== Salicylic acid 2-O-glucoside ==

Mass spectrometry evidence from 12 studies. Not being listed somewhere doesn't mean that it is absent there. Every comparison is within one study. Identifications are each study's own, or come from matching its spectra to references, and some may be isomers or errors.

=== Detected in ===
leaf (Arabidopsis thaliana)	1 study
fruit pith (Citrus reticulata)	1 study
flower (Dendrobium officinale)	1 study
root (Glycine max)	1 study
bud (Lycium barbarum)	1 study
leaf (Nicotiana benthamiana)	1 study
leaf (Nicotiana tabacum)	1 study
root (Nicotiana tabacum)	1 study
seed (Oryza sativa)	1 study
flower (Salix songarica)	1 study
leaf (Salix songarica)	1 study
shoot (Solanum tuberosum)	1 study
leaf (Zea mays)	1 study

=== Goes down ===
PEG-6000 osmotic stress (48 h) vs before treatment, in leaves of Zea mays B73 seedlings: 1.9-fold (n=3)
14 vs 7 days after flowering, cv. 9311, in developing grains of Oryza sativa indica cv. 9311: 2.2-fold (n=4)
14 vs 7 days after flowering, cv. Nipponbare, in developing grains of Oryza sativa japonica cv. Nipponbare: 2.2-fold (n=3)
42 vs 28 days after flowering, cv. Nipponbare, in developing grains of Oryza sativa japonica cv. Nipponbare: 1.6-fold (n=4)
42 vs 28 days after flowering, cv. Nongken 58, in developing grains of Oryza sativa japonica cv. Nongken 58: 1.8-fold (n=4); this study has 2 more such comparisons